== Lipid mediators in mouse bronchoalveolar lavage fluid 13 days after influenza A (PR8) infection versus mock ==

C57BL/6 mice were infected with influenza A/Puerto Rico/8/34 (PR8), a mouse-adapted strain causing pneumonia, and their airways were lavaged 13 days later; mock-infected mice received PBS and were lavaged at day 19. Prostaglandins, leukotrienes, lipoxins and hydroxy and epoxy fatty acids were quantified by targeted LC-MS/MS. By this stage the virus has usually been cleared and inflammation is beginning to resolve.

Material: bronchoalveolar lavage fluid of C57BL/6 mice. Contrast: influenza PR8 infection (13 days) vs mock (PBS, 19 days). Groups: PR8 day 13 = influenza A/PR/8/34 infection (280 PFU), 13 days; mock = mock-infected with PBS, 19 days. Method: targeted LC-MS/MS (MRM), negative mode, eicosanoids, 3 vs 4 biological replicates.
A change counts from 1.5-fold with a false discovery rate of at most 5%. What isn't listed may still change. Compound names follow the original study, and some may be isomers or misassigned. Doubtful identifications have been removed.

Of 69 compounds tested, 46 were higher and 1 lower in “PR8 day 13” than in “mock”.

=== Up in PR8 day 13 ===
- LXA4  120×
- tetranor-12R-HETE  27×
- 11-trans-LTE4  26×
- Prostaglandin J2  22×
- 20-HDoHE  13×
- 8-HDoHE  11×
- LTE4  9.7×
- 19(20)-EpDPE  9.6×
- 9-HETE  9.4×
- 5,6-EET  8.6×
- 5,15-DiHETE  8.3×
- 15-HETE  8×
- 7-HDoHE  8×
- 18-HEPE  7.1×
- 19,20-DiHDPA  6.7×
- PGD2  6.2×
- 11,12-DiHETrE  5.8×
- 13-HODE  5.6×
- 12,13-EpOME  5.6×
- 13-OxoODE  5.5×
- 13-HDoHE  5.5×
- 16(17)-EpDPE  5.4×
- 5-HETrE  5.3×
- 16-HDoHE  5.3×
- 10-HDoHE  4.6×
- 13-HOTrE  4.5×
- 9,10-EpOME  4.4×
- 8,9-EET  4.2×
- 14,15-DiHETrE  4.2×
- Prostaglandin E2  4.1×
- 11-HETE  4.1×
- 5-oxoETE  4×
- 9-HODE  4×
- 8-HETE  3.9×
- 13,14-Dihydro-15-keto-PGE2  3.8×
- 12-epi-LTB4  3.8×
- 4-HDoHE  3.7×
- 12,13-DiHOME  3.4×
- 17-HDoHE  3.4×
- 5-HETE  3.3×
- 15-HEPE  3.3×
- 15-OxoEDE  3.1×
- 14-HDoHE  2.9×
- 15-HETrE  2.8×
- 11-HDoHE  2.4×
- 9-HOTrE  1.9×

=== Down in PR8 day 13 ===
- 19-HETE  3×

LXA4 is the most elevated mediator, followed by tetranor-12R-HETE and the cysteinyl leukotriene metabolite 11-trans-LTE4; LTE4 itself is also raised. 19-HETE is lower than in mock-infected lavage fluid.